Staphylococcus aureus bloodstream isolates: cellular polar metabolites after pooled human serum or RPMI exposure across five strains (GC-MS)

Five clinical bloodstream isolates of Staphylococcus aureus were grown overnight in brain heart infusion broth. Each was then transferred either to pooled human serum or to RPMI 1640 medium and incubated with shaking at 37 °C. The cells were chilled in cold PBS, washed and extracted in methanol-water, and targeted GC-MS measured derivatized polar metabolites and free fatty acids. S. aureus cannot make unsaturated fatty acids such as oleic and linoleic acid, but it can take them up from the host and build them into its membrane.

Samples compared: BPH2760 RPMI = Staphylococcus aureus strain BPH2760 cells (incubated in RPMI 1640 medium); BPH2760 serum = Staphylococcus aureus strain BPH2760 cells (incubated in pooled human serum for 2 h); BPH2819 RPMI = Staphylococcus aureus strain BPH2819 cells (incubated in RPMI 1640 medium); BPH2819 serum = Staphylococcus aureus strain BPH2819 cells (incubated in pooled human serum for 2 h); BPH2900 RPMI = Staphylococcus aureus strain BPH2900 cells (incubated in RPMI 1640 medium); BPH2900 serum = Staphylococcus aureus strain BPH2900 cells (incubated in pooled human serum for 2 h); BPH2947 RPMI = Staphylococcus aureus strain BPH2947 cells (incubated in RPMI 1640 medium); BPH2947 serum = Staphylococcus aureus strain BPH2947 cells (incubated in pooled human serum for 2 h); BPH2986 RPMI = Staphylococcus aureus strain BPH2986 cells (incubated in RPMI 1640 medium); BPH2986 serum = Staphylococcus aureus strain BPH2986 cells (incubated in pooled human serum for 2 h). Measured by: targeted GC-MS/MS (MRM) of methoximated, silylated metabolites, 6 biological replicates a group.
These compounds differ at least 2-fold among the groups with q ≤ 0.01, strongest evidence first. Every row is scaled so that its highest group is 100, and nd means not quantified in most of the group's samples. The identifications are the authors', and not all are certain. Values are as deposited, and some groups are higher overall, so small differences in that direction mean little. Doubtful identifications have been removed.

metabolite,BPH2760 RPMI,BPH2760 serum,BPH2819 RPMI,BPH2819 serum,BPH2900 RPMI,BPH2900 serum,BPH2947 RPMI,BPH2947 serum,BPH2986 RPMI,BPH2986 serum
Linoleic acid,1,80,1,69,1,100,1,44,1,57
Oleic acid,6,76,4,100,4,92,4,48,5,62
Pyruvic acid,45,93,53,91,1,3,2,5,46,100
3-Hydroxy-3-methylglutaric acid,10,87,8,100,10,73,3,44,7,63
Valine,4,45,15,27,18,71,8,100,8,97
Putrescine,12,50,17,39,14,60,5,60,8,100
Dimethylglycine,16,60,19,64,27,96,21,87,19,100
Cystathionine,61,53,97,83,100,99,11,63,59,98
Cystine,2,1,21,6,62,4,100,16,10,9
Lysine,12,66,7,63,8,85,7,91,12,100
2-Hydroxyglutaric acid,32,98,13,100,27,82,15,79,15,87
2-Hydroxy-3-methylbutyric acid,9,51,8,57,19,100,11,81,6,92
Glutamine,6,52,15,47,19,100,6,54,4,88
Alanine,17,62,18,77,19,86,16,83,23,100
4-Hydroxyproline,15,68,30,49,47,100,23,75,28,91
Glucose,15,70,10,67,12,89,14,100,10,7
Palmitic acid,29,85,27,88,23,100,24,69,20,69
Hypotaurine,12,59,12,46,13,90,9,69,12,100
Nicotinamide,30,79,35,87,41,100,22,72,33,93
myo-Inositol,9,40,9,48,14,44,14,100,14,83
Glycolic acid,26,77,25,70,34,100,24,77,25,95
Adenosine,33,86,17,62,15,36,15,68,26,100
Mannitol,42,4,30,14,30,10,100,8,54,20
Phosphoenolpyruvic acid,19,61,12,98,18,100,11,64,15,74
Cysteinesulfinic acid,7,28,26,45,29,63,36,100,16,66
Guanosine,52,100,32,75,16,36,21,80,23,99
Methionine,25,97,21,77,35,100,35,89,30,92
Glucose 6-phosphate,70,100,22,31,43,26,26,29,13,19
N-Acetylserine,15,32,51,40,80,14,100,14,25,43
Nicotinic acid,32,60,12,66,25,73,29,66,33,100
Thymine,26,100,14,84,32,79,18,100,18,87
Ribose,16,10,67,14,100,7,74,10,25,11
3-Phosphoglyceric acid,26,57,15,100,22,92,14,62,15,72
Homoserine,19,48,58,66,36,59,25,69,36,100
2-Phosphoglyceric acid,28,59,17,100,23,97,16,64,17,68
Leucine,7,26,33,23,20,36,12,100,11,72
N-Acetylglutamine,13,48,57,78,67,100,24,66,29,73
Asparagine,23,43,19,5,46,14,100,43,27,32
2-Aminobutyric acid,15,55,30,31,51,70,15,84,38,100
Histidine,7,100,17,87,23,24,10,12,11,18
Spermidine,30,29,26,23,32,37,41,35,100,66
Phenyllactic acid,46,100,31,94,40,71,25,45,20,65
Ribulose 5-phosphate,44,22,46,31,94,76,100,89,30,19
N-Acetylornithine,27,27,63,60,100,49,57,17,50,31
Tyrosine,27,73,60,88,64,86,32,74,54,100
Succinic acid,40,58,10,49,43,58,32,65,38,100
Arabinose,62,32,75,34,90,27,58,40,100,30
Fructose 1-phosphate,53,65,28,25,66,100,27,52,18,41
Citramalic acid,68,100,11,14,11,12,10,16,10,15
Glycerol 3-phosphate,30,62,40,70,46,100,37,87,27,72
Cysteine,10,11,66,21,100,18,59,35,36,18
Phenylalanine,25,54,37,30,29,41,31,100,43,90
Pyridoxamine,37,75,33,100,27,5,21,16,18,61
3-Hydroxyisovaleric acid,65,43,85,22,82,43,68,43,100,52
Proline,76,21,93,61,100,75,79,32,90,43
Phenylpyruvic acid,100,57,68,19,53,30,59,41,63,40
4-Hydroxyphenylacetic acid,35,44,16,100,38,64,15,27,35,30
Glucosamine,24,40,47,68,81,100,27,62,51,74
Citrulline,12,67,36,25,58,46,56,100,43,85
Citric acid,72,90,26,75,46,83,52,94,63,100
Glycine,26,44,19,61,14,69,29,48,23,100
Glucaric acid,26,83,52,66,28,100,32,59,46,86
Homocysteine,31,36,50,26,99,56,35,100,54,52
Uracil,53,100,49,79,47,78,26,73,33,87
2-Aminopimelic acid,49,57,36,48,85,55,100,61,60,65
Tryptophan,37,66,33,100,59,80,27,72,52,82
N6-Acetyllysine,30,90,34,100,35,47,29,77,40,82
Guanine,37,80,47,100,32,60,34,63,33,97
Phenylacetic acid,86,100,75,70,67,53,39,30,70,48
Methylsuccinic acid,69,58,37,60,87,90,100,86,74,74
N-Acetylaspartic acid,62,64,83,72,81,52,47,59,100,85

Linoleic and oleic acids were barely detected in RPMI-grown cells but were high in every serum-exposed strain, consistent with uptake of host unsaturated fatty acids, though residual serum lipid on the cells cannot be fully excluded. Lysine, glutamine, dimethylglycine and putrescine were also consistently higher after serum, while ribose and mannitol were higher in RPMI-grown cells. Serum-exposed extracts gave stronger overall signal, so small differences between media should be read cautiously.